Title: Rumen fluid metabolites across three growth stages of Holstein cattle in spring and summer

Holstein growing heifers (about 7 months), heifers (about 16.5 months) and lactating cows (about 41 months) were sampled for rumen fluid in April, under a low temperature–humidity index, and again in August, under summer heat stress. Diet and housing were kept the same between the two periods, but the two periods were sampled on different dates. Fluid was profiled by untargeted reverse-phase LC-MS in negative ion mode.

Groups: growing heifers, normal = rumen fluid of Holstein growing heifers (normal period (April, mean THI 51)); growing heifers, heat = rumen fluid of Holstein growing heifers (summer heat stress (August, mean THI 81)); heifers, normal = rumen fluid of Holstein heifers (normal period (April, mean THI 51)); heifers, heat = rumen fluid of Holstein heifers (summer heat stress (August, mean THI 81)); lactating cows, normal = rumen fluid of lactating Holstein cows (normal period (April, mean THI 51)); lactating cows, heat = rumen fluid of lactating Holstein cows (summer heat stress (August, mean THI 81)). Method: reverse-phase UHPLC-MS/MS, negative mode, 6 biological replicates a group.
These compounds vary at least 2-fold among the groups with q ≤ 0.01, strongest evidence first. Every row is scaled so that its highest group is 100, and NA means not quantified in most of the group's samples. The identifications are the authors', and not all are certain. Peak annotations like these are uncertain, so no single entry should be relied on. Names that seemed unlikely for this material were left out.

  Capric acid — growing heifers, normal = 7, growing heifers, heat = 21, heifers, normal = 7, heifers, heat = 17, lactating cows, normal = 96, lactating cows, heat = 100
  AMP — growing heifers, normal = 2, growing heifers, heat = 35, heifers, normal = 11, heifers, heat = 100, lactating cows, normal = 5, lactating cows, heat = 12
  2-Hydroxyglutaric acid — growing heifers, normal = 9, growing heifers, heat = 3, heifers, normal = 24, heifers, heat = 4, lactating cows, normal = 100, lactating cows, heat = 46
  Heptanoic acid — growing heifers, normal = 11, growing heifers, heat = 27, heifers, normal = 18, heifers, heat = 24, lactating cows, normal = 53, lactating cows, heat = 100
  Glutamine — growing heifers, normal = 21, growing heifers, heat = 26, heifers, normal = 17, heifers, heat = 17, lactating cows, normal = 40, lactating cows, heat = 100
  Guanosine — growing heifers, normal = 16, growing heifers, heat = 10, heifers, normal = 30, heifers, heat = 100, lactating cows, normal = 4, lactating cows, heat = 4
  Fructose — growing heifers, normal = 10, growing heifers, heat = 45, heifers, normal = 12, heifers, heat = 12, lactating cows, normal = 40, lactating cows, heat = 100
  Mannitol — growing heifers, normal = 15, growing heifers, heat = 30, heifers, normal = 27, heifers, heat = 23, lactating cows, normal = 85, lactating cows, heat = 100
  Uridine — growing heifers, normal = 48, growing heifers, heat = 40, heifers, normal = 51, heifers, heat = 100, lactating cows, normal = 7, lactating cows, heat = 11
  Phenyllactic acid — growing heifers, normal = 12, growing heifers, heat = 9, heifers, normal = 28, heifers, heat = 12, lactating cows, normal = 100, lactating cows, heat = 80
  Histidine — growing heifers, normal = 31, growing heifers, heat = 41, heifers, normal = 21, heifers, heat = 30, lactating cows, normal = 77, lactating cows, heat = 100
  Glutaric acid — growing heifers, normal = 13, growing heifers, heat = 21, heifers, normal = 34, heifers, heat = 100, lactating cows, normal = 35, lactating cows, heat = 56
  GMP — growing heifers, normal = 11, growing heifers, heat = 30, heifers, normal = 38, heifers, heat = 100, lactating cows, normal = 11, lactating cows, heat = 16
  Xanthine — growing heifers, normal = 27, growing heifers, heat = 33, heifers, normal = 17, heifers, heat = 34, lactating cows, normal = 100, lactating cows, heat = 90
  Chenodeoxycholic acid — growing heifers, normal = 69, growing heifers, heat = 100, heifers, normal = 85, heifers, heat = 45, lactating cows, normal = 48, lactating cows, heat = 12
  FA 17:1 — growing heifers, normal = 100, growing heifers, heat = 22, heifers, normal = 46, heifers, heat = 33, lactating cows, normal = 40, lactating cows, heat = 14
  Glutamic acid — growing heifers, normal = 36, growing heifers, heat = 29, heifers, normal = 30, heifers, heat = 32, lactating cows, normal = 91, lactating cows, heat = 100
  UMP — growing heifers, normal = 13, growing heifers, heat = 47, heifers, normal = 40, heifers, heat = 100, lactating cows, normal = 17, lactating cows, heat = 15
  4-Hydroxyphenyllactic acid — growing heifers, normal = 21, growing heifers, heat = 11, heifers, normal = 34, heifers, heat = 10, lactating cows, normal = 100, lactating cows, heat = 55
  4-Hydroxybenzaldehyde — growing heifers, normal = 48, growing heifers, heat = 100, heifers, normal = 75, heifers, heat = 92, lactating cows, normal = 33, lactating cows, heat = 46
  Caprylic acid — growing heifers, normal = 30, growing heifers, heat = 80, heifers, normal = 37, heifers, heat = 100, lactating cows, normal = 44, lactating cows, heat = 65
  Malic acid — growing heifers, normal = 100, growing heifers, heat = 60, heifers, normal = 74, heifers, heat = 99, lactating cows, normal = 22, lactating cows, heat = 20
  DGDG 18:1_18:3 — growing heifers, normal = 100, growing heifers, heat = 82, heifers, normal = 59, heifers, heat = 55, lactating cows, normal = 42, lactating cows, heat = 38
  Lauric acid — growing heifers, normal = 32, growing heifers, heat = 91, heifers, normal = 51, heifers, heat = 87, lactating cows, normal = 100, lactating cows, heat = 54
  Hippuric acid — growing heifers, normal = 55, growing heifers, heat = 30, heifers, normal = 73, heifers, heat = 100, lactating cows, normal = 45, lactating cows, heat = 53
  FA 13:0 — growing heifers, normal = 34, growing heifers, heat = 64, heifers, normal = 41, heifers, heat = 100, lactating cows, normal = 79, lactating cows, heat = 34
  3-Hydroxycinnamic acid — growing heifers, normal = 55, growing heifers, heat = 97, heifers, normal = 94, heifers, heat = 100, lactating cows, normal = 43, lactating cows, heat = 44
  3-Hydroxybutyric acid — growing heifers, normal = 36, growing heifers, heat = 26, heifers, normal = 49, heifers, heat = 25, lactating cows, normal = 86, lactating cows, heat = 100
  Ala-Leu — growing heifers, normal = 13, growing heifers, heat = 17, heifers, normal = 16, heifers, heat = 25, lactating cows, normal = 100, lactating cows, heat = 36
  PE 18:1_18:2 — growing heifers, normal = 100, growing heifers, heat = 28, heifers, normal = 42, heifers, heat = 61, lactating cows, normal = 34, lactating cows, heat = 13
  Arginine — growing heifers, normal = 55, growing heifers, heat = 40, heifers, normal = 34, heifers, heat = 34, lactating cows, normal = 71, lactating cows, heat = 100
  FA 20:2 — growing heifers, normal = 100, growing heifers, heat = 46, heifers, normal = 39, heifers, heat = 49, lactating cows, normal = 43, lactating cows, heat = 24
  LPA 18:0 — growing heifers, normal = 34, growing heifers, heat = 61, heifers, normal = 46, heifers, heat = 100, lactating cows, normal = 30, lactating cows, heat = 34
  Taurine — growing heifers, normal = 100, growing heifers, heat = 44, heifers, normal = 51, heifers, heat = 44, lactating cows, normal = 36, lactating cows, heat = 52
  Equol — growing heifers, normal = 46, growing heifers, heat = 100, heifers, normal = 75, heifers, heat = 84, lactating cows, normal = 29, lactating cows, heat = 85
  Phenylalanine — growing heifers, normal = 31, growing heifers, heat = 49, heifers, normal = 44, heifers, heat = 38, lactating cows, normal = 100, lactating cows, heat = 98
  3-Aminoisobutyric acid — growing heifers, normal = 100, growing heifers, heat = 25, heifers, normal = 76, heifers, heat = 25, lactating cows, normal = 62, lactating cows, heat = 75
  4-Pyridoxic acid — growing heifers, normal = 38, growing heifers, heat = 51, heifers, normal = 34, heifers, heat = 60, lactating cows, normal = 69, lactating cows, heat = 100
  LPE 18:1 — growing heifers, normal = 100, growing heifers, heat = 83, heifers, normal = 78, heifers, heat = 86, lactating cows, normal = 71, lactating cows, heat = 25
  Allantoin — growing heifers, normal = 43, growing heifers, heat = 39, heifers, normal = 52, heifers, heat = 46, lactating cows, normal = 58, lactating cows, heat = 100
  Thymidine — growing heifers, normal = 28, growing heifers, heat = 47, heifers, normal = 31, heifers, heat = 81, lactating cows, normal = 100, lactating cows, heat = 69
  LPE 18:2 — growing heifers, normal = 57, growing heifers, heat = 69, heifers, normal = 60, heifers, heat = 100, lactating cows, normal = 45, lactating cows, heat = 33

Capric acid, mannitol, phenyllactic acid, xanthine and glutamic acid are highest in lactating cows in both seasons, consistent with a stage-related difference in fermentation. Several nucleotides and nucleosides (AMP, GMP, UMP, guanosine and uridine) peak in heifers sampled in August. Growth stages differ in diet and physiology as well as age, and season is tied to sampling date, so neither contrast isolates a single factor.